== Cuticular hydrocarbons in surface hexane extracts of adult Drosophila melanogaster ==

The waxy outer layer of the insect cuticle was sampled by briefly rinsing whole adult fruit flies in hexane, which dissolves surface lipids without breaking open the body. The extracts were analysed by gas chromatography–mass spectrometry, with double-bond positions in alkenes set by dimethyl disulfide derivatization where no standard was available. Cuticular hydrocarbons are made by oenocytes, and the P450 decarbonylase Cyp4g1 catalyses the last step of their synthesis; they waterproof the body and some act as pheromones.

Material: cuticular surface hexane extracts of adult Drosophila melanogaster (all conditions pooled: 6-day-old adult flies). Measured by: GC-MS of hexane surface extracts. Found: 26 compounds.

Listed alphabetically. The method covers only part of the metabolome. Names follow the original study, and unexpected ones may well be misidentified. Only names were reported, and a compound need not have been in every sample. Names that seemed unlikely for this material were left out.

• (Z)-7-Pentacosene
• (Z)-7-Tricosene
• (Z)-9-Tricosene
• 5-Pentacosene
• 5-Tricosene
• 6-Tetracosene
• 7-Heptacosene
• 7-Tetracosene
• 8-Tetracosene
• 9-Heptacosene
• 9-Pentacosene
• cis-Vaccenyl acetate
• Docosane
• Heneicosane
• Heptacosane
• Hexacosane
• Methylheptacosane
• Methylhexacosane
• Methyloctacosane
• Methyltetracosane
• Nonacosane
• Octacosane
• Pentacosadiene
• Pentacosane
• Tetracosane
• Tricosane

The list is made up of long-chain hydrocarbons: straight-chain alkanes from C21 to C29, mono-unsaturated alkenes such as 7-tricosene and 7-pentacosene, methyl-branched alkanes, and a pentacosadiene. cis-Vaccenyl acetate, a male-produced pheromone, is also present. The pooled samples may include flies of different sexes and genotypes, so not every compound need occur in every fly.